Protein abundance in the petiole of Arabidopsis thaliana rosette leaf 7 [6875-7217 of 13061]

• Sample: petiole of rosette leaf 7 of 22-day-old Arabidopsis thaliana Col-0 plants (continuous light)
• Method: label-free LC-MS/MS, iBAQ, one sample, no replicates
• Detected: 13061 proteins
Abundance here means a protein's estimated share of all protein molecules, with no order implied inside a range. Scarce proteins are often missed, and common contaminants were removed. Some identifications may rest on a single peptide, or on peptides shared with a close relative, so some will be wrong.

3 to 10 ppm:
• AAP1 Amino acid permease 1 [Q42400]
• ABA4 Protein ABA DEFICIENT 4, chloroplastic [Q8LFP9]
• ACBP3 Acyl-CoA-binding domain-containing protein 3 [Q9STX1]
• AHL11 AT-hook motif nuclear-localized protein 11 [Q8L7L5]
• AIPP3 ASI1-immunoprecipitated protein 3 [Q8RXT5]
• AKRP Ankyrin repeat domain-containing protein, chloroplastic [Q05753]
• ALKBH1C DNA N(6)-methyladenine demethylase ALKBH1C [Q9LJH2]
• ALKBH1D DNA N(6)-methyladenine demethylase ALKBH1D [F4KAV2]
• AMC9 Metacaspase-9 [Q9FYE1]
• AMSH1 AMSH-like ubiquitin thioesterase 1 [Q8VYB5]
• APC6 Anaphase-promoting complex subunit 6 [B3DNN5]
• ARI7 Probable E3 ubiquitin-protein ligase ARI7 [Q84RR0]
• ARID4 AT-rich interactive domain-containing protein 4 [Q6NQ79]
• ARR1 Two-component response regulator ARR1 [Q940D0]
• At1g01930 Uncharacterized protein At1g01930 [AT1G01930]
• At1g04200 Dymeclin [AT1G04200]
• At1g06720 P-loop containing nucleoside triphosphate hydrolases superfamily protein [AT1G06720]
• At1g06840 Probable LRR receptor-like serine/threonine-protein kinase At1g06840 [C0LGD7]
• AT1G07030
• At1g07310 Calcium-dependent lipid-binding (CaLB domain) family protein [AT1G07310]
• At1g09910 rhamnogalacturonan endolyase [AT1G09910]
• At1g10850 Receptor-kinase isolog [AT1G10850]
• At1g11200 Organic solute transporter ostalpha protein (DUF300) [AT1G11200]
• At1g11480 Eukaryotic translation initiation factor-like protein [AT1G11480]
• At1g12200 Flavin-containing monooxygenase FMO GS-OX-like 2 [Q9FWW9]
• At1g12760 E3 ubiquitin-protein ligase At1g12760 [Q9LN71]
• At1g14270 CAAX amino terminal protease family protein [AT1G14270]
• At1g14430 Glyoxal oxidase-related protein [AT1G14430]
• At1g15230 Uncharacterized protein [AT1G15230]
• At1g15480 Pentatricopeptide repeat-containing protein At1g15480, mitochondrial [Q9XI21]
• At1g16445 tRNA (mnm(5)s(2)U34)-methyltransferase, chloroplastic [Q8GUP2]
• At1g17130 Splicing factor YJU2 [AT1G17130]
• At1g22750 Transmembrane protein [AT1G22750]
• At1g22910 RNA-binding (RRM/RBD/RNP motifs) family protein [AT1G22910]
• At1g22970 Cyclin-D1-binding protein [AT1G22970]
• At1g23950 UPF0725 protein At1g23950 [Q9LR97]
• At1g23960 UPF0725 protein At1g23960 [Q8RXM6]
• At1g24350 AT1G24350 protein [AT1G24350]
• At1g28510 (thale cress) hypothetical protein [AT1G28510]
• AT1G28760
• At1g29320 At1g29320 [AT1G29320]
• At1g30570 Probable receptor-like protein kinase At1g30570 [Q9SA72]
• At1g30720 Berberine bridge enzyme-like 10 [Q9SA87]
• At1g30890 Integral membrane HRF1 family protein [AT1G30890]
• At1g31130 Polyadenylate-binding protein 1-B-binding protein [AT1G31130]
• AT1G33330
• At1g47380 Probable protein phosphatase 2C 12 [Q9FX08]
• At1g53345 DHHA1 domain protein [AT1G53345]
• At1g55360 Uncharacterized protein At1g55360 [AT1G55360]
• At1g56440 TPR5 [AT1G56440]
• At1g58280 Phosphoglycerate mutase-like protein 2 [F4IBB2]
• At1g61100 Disease resistance protein (TIR class) [AT1G61100]
• At1g62630 Probable disease resistance protein At1g62630 [Q9SI85]
• At1g65030 At1g65030 [AT1G65030]
• At1g66180 Peptidase A1 domain-containing protein [AT1G66180]
• At1g67250 (thale cress) hypothetical protein [AT1G67250]
• At1g67325 RanBP2-type zinc finger protein At1g67325 [Q8GZ43]
• At1g68680 At1g68680 [AT1G68680]
• At1g69210 (thale cress) hypothetical protein [AT1G69210]
• At1g70190 F20P5.9 protein [AT1G70190]
• AT1G70480
• At1g71180 Probable 3-hydroxyisobutyrate dehydrogenase-like 3, mitochondrial [Q949M8]
• At1g71430 Uncharacterized protein [AT1G71430]
• At1g74360 Probable LRR receptor-like serine/threonine-protein kinase At1g74360 [C0LGJ1]
• At1g75420 UDP-Glycosyltransferase superfamily protein [AT1G75420]
• At1g77700 Pathogenesis-related thaumatin superfamily protein [AT1G77700]
• At1g78460 (thale cress) hypothetical protein [AT1G78460]
• AT1G80620
• At2g03350 At2g03350 [AT2G03350]
• At2g03690 Ubiquinone biosynthesis protein COQ4 homolog, mitochondrial [Q9ZPR0]
• At2g14045 At2g14045 [AT2G14045]
• At2g17033 Pentatricopeptide repeat-containing protein At2g17033 [Q8GWA9]
• At2g18100 Transmembrane/coiled-coil protein (DUF726) [AT2G18100]
• At2g18245 Alpha/beta-Hydrolases superfamily protein [AT2G18245]
• At2g26110 Uncharacterized protein At2g26110 [AT2G26110]
• At2g39725 (thale cress) hypothetical protein [AT2G39725]
• At2g43110 At2g43110 [AT2G43110]
• At2g44200 At2g44200/F6E13.34 [AT2G44200]
• At2g44710 RNA-binding (RRM/RBD/RNP motifs) family protein [AT2G44710]
• At2g46220 NTF2-like domain-containing protein [AT2G46220]
• At2g46420 At2g46420/F11C10.11 [AT2G46420]
• At3g01810 Uncharacterized protein At3g01810 [AT3G01810]
• At3g03090 D-xylose-proton symporter-like 1 [Q8L6Z8]
• At3g03940 Putative casein kinase [AT3G03940]
• At3g05500 REF/SRPP-like protein At3g05500 [Q9MA63]
• At3g06610 DNA-binding enhancer protein-like protein [AT3G06610]
• AT3G08670
• At3g08947 ARM repeat superfamily protein [AT3G08947]
• At3g10780 Transmembrane emp24 domain-containing protein p24delta6 [F4J4Y0]
• AT3G13000
• AT3G13670
• At3g13940 DNA binding / DNA-directed RNA polymerase [AT3G13940]
• At3g17160 At3g17160 [AT3G17160]
• At3g20240 Probable mitochondrial adenine nucleotide transporter BTL1 [Q9LJX5]
• At3g26580 (thale cress) hypothetical protein [AT3G26580]
• At3g26990 At3g26990 [AT3G26990]
• At3g27325 GPI inositol-deacylase [AT3G27325]
• At3g27390 Uncharacterized membrane protein At3g27390 [Q8GUM4]
• At3g42630 Pentatricopeptide repeat-containing protein At3g42630 [Q9M2A1]
• At3g44510 Alpha/beta-Hydrolases superfamily protein [AT3G44510]
• At3g45400 Exostosin GT47 domain-containing protein [AT3G45400]
• At3g47610 (thale cress) hypothetical protein [AT3G47610]
• At3g55960 (thale cress) hypothetical protein [AT3G55960]
• At3g56820 AT3g56820/T8M16_150 [AT3G56820]
• At3g58530 F-box protein At3g58530 [Q8LB33]
• At3g58760 Integrin-linked protein kinase family [AT3G58760]
• At3g61770 (thale cress) hypothetical protein [AT3G61770]
• At3g62450 (thale cress) hypothetical protein [AT3G62450]
• At4g02010 AT4g02010/T10M13_2 [AT4G02010]
• At4g02400 U3 ribonucleoprotein (Utp) family protein [AT4G02400]
• At4g10430 TMPIT-like protein [AT4G10430]
• At4g10730 Uncharacterized protein AT4g10730 [AT4G10730]
• At4g14600 Bet1-like protein At4g14600 [Q8VXX9]
• AT4G16100
• At4g16695 Transmembrane protein [AT4G16695]
• At4g17070 PPIase cyclophilin-type domain-containing protein [AT4G17070]
• At4g17270 Putative MO25-like protein At4g17270 [Q9M0M4]
• AT4G17420
• At4g17650 (thale cress) hypothetical protein [AT4G17650]
• At4g17940 Uncharacterized protein AT4g17940 [AT4G17940]
• At4g18070 AT4G18070 protein [AT4G18070]
• At4g22320 Golgin family A protein [AT4G22320]
• At4g25300 SRG1-like protein [AT4G25300]
• At4g25870 At4g25870 [AT4G25870]
• At4g25940 Putative clathrin assembly protein At4g25940 [Q8VYT2]
• At4g27020 AT4g27020/F10M23_360 [AT4G27020]
• At4g31360 Uncharacterized protein AT4g31360 [AT4G31360]
• At4g33180 Alpha/beta-Hydrolases superfamily protein [AT4G33180]
• At4g33945 Armadillo repeat-containing protein 6 [AT4G33945]
• At4g35335 CMP-sialic acid transporter 4 [F4JN00]
• At4g35500 non-specific serine/threonine protein kinase [AT4G35500]
• At4g37560 Acetamidase/Formamidase family protein [AT4G37560]
• At4g38090 (thale cress) hypothetical protein [AT4G38090]
• At5g01260 Carbohydrate-binding-like fold [AT5G01260]
• At5g04550 (thale cress) hypothetical protein [AT5G04550]
• At5g05100 (thale cress) hypothetical protein [AT5G05100]
• At5g06440 AT5G06440 protein [AT5G06440]
• At5g07060 Zinc finger CCCH domain-containing protein 53 [Q9FL40]
• AT5G13240
• At5g15680 (thale cress) hypothetical protein [AT5G15680]
• At5g18460 Neprosin PEP catalytic domain-containing protein [AT5G18460]
• At5g19590 (thale cress) hypothetical protein [AT5G19590]
• At5g20600 AT5g20600/F7C8_190 [AT5G20600]
• At5g24760 Alcohol dehydrogenase-like 6 [Q8LEB2]
• At5g27820 (thale cress) hypothetical protein [AT5G27820]
• AT5G41020
• At5g41330 BTB/POZ domain-containing protein At5g41330 [Q9FN67]
• At5g42660 TOD1/MUCI70 glycosyltransferase-like domain-containing protein [AT5G42660]
• AT5G44000 GST C-terminal domain-containing protein
• At5g44820 Nucleotide-diphospho-sugar transferase domain-containing protein [AT5G44820]
• At5g48970 Mitochondrial thiamine diphosphate carrier 2 [Q9FI73]
• At5g49400 (thale cress) hypothetical protein [AT5G49400]
• At5g49530 SIN-like family protein [AT5G49530]
• At5g51220 Uncharacterized protein At5g51220 [AT5G51220]
• At5g52620 Putative F-box protein At5g52620 [Q9LTF5]
• At5g54830 Cytochrome b561, DM13 and DOMON domain-containing protein At5g54830 [Q9FFU6]
• At5g55670 (thale cress) hypothetical protein [AT5G55670]
• At5g57000 Uncharacterized protein At5g57000 [AT5G57000]
• AT5G58740
• At5g59140 Elongin-C [AT5G59140]
• At5g59460 Scarecrow-like transcription factor 11 (SCL11) [AT5G59460]
• At5g60590 Threonylcarbamoyl-AMP synthase [AT5G60590]
• At5g61310 Probable cytochrome c oxidase subunit 5C-3 [Q9FLK2]
• At5g62660 Putative F-box protein At5g62660 [Q9LV12]
• At5g64730 WD repeat domain-containing protein 83 [AT5G64730]
• ATG6 Beclin-1-like protein [Q9M367]
• ATG9 Autophagy-related protein 9 [Q8RUS5]
• AUG3 AUGMIN subunit 3 [Q0WQE7]
• AUG7 AUGMIN subunit 7 [Q0WTP1]
• BAD1 Ankyrin repeat-containing protein BDA1 [Q8GYH5]
• BAHD1 BAHD acyltransferase At5g47980 [Q9FI40]
• BHLH3 Transcription factor bHLH3 [O23487]
• BIO3-BIO1 Bifunctional dethiobiotin synthetase/7,8-diamino-pelargonic acid aminotransferase, mitochondrial [B0F481]
• BLH2 BEL1-like homeodomain protein 2 [Q9SW80]
• BRIZ1 BRAP2 RING ZnF UBP domain-containing protein 1 [E5KGE0]
• BSK6 Serine/threonine-protein kinase BSK6 [Q9M324]
• CaMKMT Calmodulin-lysine N-methyltransferase [F4JNX3]
• CAR11 Protein C2-DOMAIN ABA-RELATED 11 [Q9FIK8]
• CAT9 Cationic amino acid transporter 9, chloroplastic [Q9C5D6]
• CBSDUF3 DUF21 domain-containing protein At2g14520 [Q9ZQR4]
• CCR4-6 Carbon catabolite repressor protein 4 homolog 6 [Q8VYU4]
• CCZ1B Vacuolar fusion protein CCZ1 homolog B [C0Z274]
• CDKD-2 Cyclin-dependent kinase D-2 [Q9C9M7]
• CESA2 Cellulose synthase A catalytic subunit 2 [UDP-forming] [O48947]
• CID10 Polyadenylate-binding protein-interacting protein 10 [Q9SG10]
• CID3 Polyadenylate-binding protein-interacting protein 3 [Q8L793]
• CKL5 Casein kinase 1-like protein 5 [Q9ZUP4]
• CKL8 Casein kinase 1-like protein 8 [Q9LSX4]
• CLSY3 SNF2 domain-containing protein CLASSY 3 [F4I8S3]
• COR413PM1 Cold-regulated 413 plasma membrane protein 1 [Q9XIM7]
• CPN60A2 Chaperonin 60 subunit alpha 2, chloroplastic [Q56XV8]
• CSY1 Citrate synthase 1, peroxisomal [Q9LXS7]
• CXE16 Probable carboxylesterase 16 [Q8LED9]
• CYCT1-4 Cyclin-T1-4 [Q8GYM6]
• CYP71B31 Cytochrome P450 71B31 [Q9SCN2]
• DALL3 Phospholipase A1-Igamma2, chloroplastic [Q3EBR6]
• DGAT3 Diacylglycerol O-acyltransferase 3 [Q9C5W0]
• DIM1A Ribosomal RNA small subunit methyltransferase [O22268]
• DRP1B Phragmoplastin DRP1B [Q84XF3]
• DUF1 DUF724 domain-containing protein 1 [Q9ZVT1]
• DYW10 Pentatricopeptide repeat-containing protein At4g16835, mitochondrial [Q9M4P3]
• EB1B Microtubule-associated protein RP/EB family member 1B [Q9FJJ5]
• ECT3 YTH domain-containing protein ECT3 [F4K1Z0]
• ELC Protein ELC [Q9LHG8]
• EMB2750 Pentatricopeptide repeat-containing protein At3g06430, chloroplastic [Q9SQU6]
• EML Embryogenesis-like protein [Q9M9H3]
• EML1 Protein EMSY-LIKE 1 [Q9C7C4]
• EREL1 PX domain-containing protein EREL1 [F4JTJ2]
• FDM1 Factor of DNA methylation 1 [Q9S9P3]
• FEN1 Flap endonuclease 1 [O65251]
• FIB2 rRNA 2'-O-methyltransferase fibrillarin 2 [Q94AH9]
• FIP2 FH protein interacting protein FIP2 [Q9SE95]
• FTSH10 ATP-dependent zinc metalloprotease FTSH 10, mitochondrial [Q8VZI8]
• FUT1 Galactoside 2-alpha-L-fucosyltransferase [Q9SWH5]
• GATA25 GATA transcription factor 25 [Q9LRH6]
• GDPD6 Glycerophosphodiester phosphodiesterase GDPD6 [Q9SD81]
• GH3.6 Indole-3-acetic acid-amido synthetase GH3.6 [Q9LSQ4]
• GLC Acyltransferase GLAUCE [O80816]
• GSTL1 Glutathione S-transferase L1 [Q6NLB0]
• HCS1 Biotin--protein ligase 1, chloroplastic [Q9SL92]
• HIPP34 Heavy metal-associated isoprenylated plant protein 34 [Q0WV37]
• HMGB14 High mobility group B protein 14 [O64702]
• HPAT3 Hydroxyproline O-arabinosyltransferase 3 [Q9FY51]
• HR4 RPW8-like protein 4 [Q9SCS6]
• HSCB Iron-sulfur cluster co-chaperone protein HscB homolog [Q8L7K4]
• IJ Protein Iojap, chloroplastic [Q9LDY9]
• IMK2 Probably inactive leucine-rich repeat receptor-like protein kinase IMK2 [Q9SCT4]
• INDH Iron-sulfur protein required for NADH dehydrogenase, mitochondrial [O49472]
• INVA Alkaline/neutral invertase A, mitochondrial [Q9FXA8]
• INVD Probable alkaline/neutral invertase D [F4I2X9]
• IPI:B4
• IPK1 Inositol-pentakisphosphate 2-kinase [Q93YN9]
• IQD32 Protein IQ-DOMAIN 32 [Q9FXI5]
• IRX10L Probable beta-1,4-xylosyltransferase IRX10L [Q940Q8]
• JMJ21 Lysine-specific demethylase JMJ21 [Q9M9E8]
• JOX3 Jasmonate-induced oxygenase 3 [Q9LY48]
• KAKU4 Protein KAKU4 [Q949W6]
• KINUB Kinesin-like protein KIN-UB [Q9LPC6]
• KTI6 Kunitz trypsin inhibitor 6 [Q0WNE5]
• LARP1B La-related protein 1B [Q8RWR2]
• LECRK55 L-type lectin-domain containing receptor kinase V.5 [Q96285]
• LPEAT2 Lysophospholipid acyltransferase LPEAT2 [Q8S8S2]
• LRK10L-1.4 LEAF RUST 10 DISEASE-RESISTANCE LOCUS RECEPTOR-LIKE PROTEIN KINASE-like 1.4 [F4HQ17]
• MCM5 DNA replication licensing factor MCM5 [O80786]
• MEB1 Membrane protein of ER body 1 [Q8W4P8]
• MED20A Mediator of RNA polymerase II transcription subunit 20a [Q6NPF4]
• MED32 Mediator of RNA polymerase II transcription subunit 32 [Q84VW5]
• MIOX4 Inositol oxygenase 4 [Q8H1S0]
• MIP2 MAG2-interacting protein 2 [Q9FIN7]
• ML1 Protein MEI2-like 1 [Q8W4I9]
• MLN51 Protein MLN51 homolog [Q93ZJ9]
• MLO5 MLO-like protein 5 [O22815]
• MO2 Monooxygenase 2 [O81816]
• MPK20 Mitogen-activated protein kinase 20 [Q9SJG9]
• MPP10 M phase phosphoprotein 10 [Q9FJY5]
• MTPC4 Metal tolerance protein C4 [Q8H1G3]
• NAC052 NAC domain containing protein 52 [Q9SQY0]
• NAT12 Nucleobase-ascorbate transporter 12 [Q3E7D0]
• NDA2 Internal alternative NAD(P)H-ubiquinone oxidoreductase A2, mitochondrial [O80874]
• NLE1 Notchless protein homolog [Q9FLX9]
• NPC1 Non-specific phospholipase C1 [Q8L7Y9]
• NPF6.2 Protein NRT1/ PTR FAMILY 6.2 [Q9SZY4]
• NPSN12 Novel plant SNARE 12 [Q9LNH6]
• NRAMP4 Metal transporter Nramp4 [Q9FN18]
• NRPA1 DNA-directed RNA polymerase I subunit 1 [Q9SVY0]
• NRPA2 DNA-directed RNA polymerase I subunit 2 [F4I366]
• NUDT25 Nudix hydrolase 25 [Q9C6Z2]
• NUP96 Nuclear pore complex protein NUP96 [Q8LLD0]
• O3L6 Protein OXIDATIVE STRESS 3 LIKE 6 [Q945P6]
• OFUT29 O-fucosyltransferase 29 [Q8LPF8]
• OFUT31 O-fucosyltransferase 31 [Q7Y030]
• OFUT9 O-fucosyltransferase 9 [Q8H1E6]
• OM64 Outer envelope protein 64, mitochondrial [F4KCL7]
• OSB3 Protein OSB3, chloroplastic/mitochondrial [Q8GWJ4]
• P85 Senescence/dehydration-associated protein At4g35985, chloroplastic [F4JNX2]
• PAH2 Phosphatidate phosphatase PAH2 [Q9FMN2]
• PAL4 Phenylalanine ammonia-lyase 4 [Q9SS45]
• PBL36 Serine/threonine-protein kinase PBL36 [F4J0D2]
• PCMP-H33 Pentatricopeptide repeat-containing protein At2g29760, chloroplastic [O82380]
• PCO5 Plant cysteine oxidase 5 [Q9LXT4]
• PER10 Peroxidase 10 [Q9FX85]
• PGL1 Probable 6-phosphogluconolactonase 1 [Q9LMX8]
• PGM48 Plastoglobule-localized metallopeptidase 48, chloroplastic [Q9LSC4]
• PIN4 Auxin efflux carrier component 4 [Q8RWZ6]
• PLDBETA1 Phospholipase D beta 1 [P93733]
• PLM Protein PHLOEM UNLOADING MODULATOR [Q9XIG2]
• PME21 Probable pectinesterase/pectinesterase inhibitor 21 [Q8GX86]
• PNP2 Polyribonucleotide nucleotidyltransferase 2, mitochondrial [Q9S7G6]
• POLD1 DNA polymerase delta catalytic subunit [Q9LVN7]
• POT7 Potassium transporter 7 [Q9FY75]
• PPC3 Phosphoenolpyruvate carboxylase 3 [Q84VW9]
• PRP40C Pre-mRNA-processing protein 40C [Q9LT25]
• PTI13 PTI1-like tyrosine-protein kinase 3 [B9DFG5]
• PUX2 Plant UBX domain-containing protein 2 [Q9ZU93]
• PXMT1 Paraxanthine methyltransferase 1 [Q9C9M3]
• RABA3 Ras-related protein RABA3 [Q9LNK1]
• RABA5D Ras-related protein RABA5d [Q9SIP0]
• RABG2 Ras-related protein RABG2 [Q9SJ11]
• RCF3 RNA-binding KH domain-containing protein RCF3 [Q8W4B1]
• RGLG1 E3 ubiquitin-protein ligase RGLG1 [Q9SS90]
• RH28 DEAD-box ATP-dependent RNA helicase 28 [Q9ZRZ8]
• RPL12A Large ribosomal subunit protein uL11z [P50883]
• RRP41 Exosome complex component RRP41 homolog [Q9SP08]
• RS40 Serine/arginine-rich splicing factor RS40 [P92965]
• S-RBP11 Small RNA-binding protein 11, chloroplastic [Q9FFZ6]
• SCC3 Sister-chromatid cohesion protein 3 [O82265]
• SGS3 Protein SUPPRESSOR OF GENE SILENCING 3 [Q9LDX1]
• SIK1 Serine/threonine-protein kinase 1 [O24527]
• SKIP16 F-box protein SKIP16 [Q9LND7]
• SMG7 Nonsense-mediated mRNA decay factor SMG7 [A9QM73]
• SPD1 Protein SEEDLING PLASTID DEVELOPMENT 1 [F4J3R7]
• SPL3 Squamosa promoter-binding-like protein 3 [P93015]
• SQE1 Squalene epoxidase 1 [Q9SM02]
• SRK2I Serine/threonine-protein kinase SRK2I [Q39193]
• STR7 Rhodanese-like domain-containing protein 7 [Q1JPN0]
• STY8 Serine/threonine-protein kinase STY8 [O22558]
• SUGTL4 Sugar transporter ERD6-like 1 [Q9SCW7]
• SUS5 Sucrose synthase 5 [F4K5W8]
• SVP MADS-box protein SVP [Q9FVC1]
• SWA1 Protein SLOW WALKER 1 [O82266]
• TBL14 Protein trichome birefringence-like 14 [Q0WPS0]
• TBL35 Protein trichome birefringence-like 35 [Q8RXQ1]
• TFIIA-S Transcription initiation factor IIA subunit 2 [Q39236]
• THO2 THO complex subunit 2 [F4IAT2]
• TIM21 Probable mitochondrial import inner membrane translocase subunit TIM21 [Q1G3L1]
• TOL4 TOM1-like protein 4 [Q6NQK0]
• TRM11 [AT3G26410]
• TRZ3 tRNase Z TRZ3, mitochondrial [Q8VYS2]
• TSO2 Ribonucleoside-diphosphate reductase small chain C [Q9LSD0]
• TUN UDP-glycosyltransferase TURAN [Q8L7M0]
• U2B'' U2 small nuclear ribonucleoprotein B'' [O22922]
• UBA1B UBP1-associated proteins 1B [Q9SHZ5]
• UBP26 Ubiquitin carboxyl-terminal hydrolase 26 [Q9SCJ9]
• UPF3 Regulator of nonsense transcripts UPF3 [Q9FVW4]
• VCR Varicose-related protein [Q9LTT9]
• VPS28-1 Vacuolar protein sorting-associated protein 28 homolog 1 [O65421]
• VSR7 Vacuolar-sorting receptor 7 [Q8L7E3]
• WRKY27 Probable WRKY transcription factor 27 [Q9FLX8]
• XBAT35 Putative E3 ubiquitin-protein ligase XBAT35 [Q4FE47]
• XI-1 Myosin-5 [Q39160]
• XLT2 Xyloglucan galactosyltransferase XLT2 [F4K6F1]
• XYN2 Endo-1,4-beta-xylanase 2 [O80596]
• ZDP Polynucleotide 3'-phosphatase ZDP [Q84JE8]